**Polar metabolites detected in canine cerebrospinal fluid from dogs with intervertebral disc herniation and healthy dogs**

Cerebrospinal fluid was drawn from the cisterna magna of dogs under general anaesthesia. Some dogs had intervertebral disc herniation and were sampled before surgery; the others were healthy dogs. Small polar molecules were extracted with chloroform, methanol and water, then surveyed by hydrophilic interaction liquid chromatography–mass spectrometry in positive and negative ion modes. The list gives compound names reported across all samples together, without amounts.

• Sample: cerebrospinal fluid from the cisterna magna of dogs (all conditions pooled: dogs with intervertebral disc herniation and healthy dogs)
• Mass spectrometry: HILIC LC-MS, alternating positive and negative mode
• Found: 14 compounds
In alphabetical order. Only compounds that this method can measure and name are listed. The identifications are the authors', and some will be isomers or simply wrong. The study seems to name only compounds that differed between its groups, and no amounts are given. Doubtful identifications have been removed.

• Adenine
• Betaine
• CAR 2:0
• Carnitine
• Choline
• Citric acid
• Glutamic acid
• Glutamine
• Hydroxyproline
• Itaconic acid
• Methionine
• N-Acetylglucosamine
• Pyridoxal
• Pyroglutamic acid

The names are mostly amino acids and their derivatives (glutamine, glutamic acid, methionine, hydroxyproline), the choline–betaine pair, carnitine with acetylcarnitine, and the tricarboxylic acid intermediate citric acid. Pyroglutamic acid can form from glutamine or glutamate during sample handling or ionization, so its detection may not reflect a native level. Adenine and N-acetylglucosamine are the two metabolites that the study highlighted as features associated with disc herniation.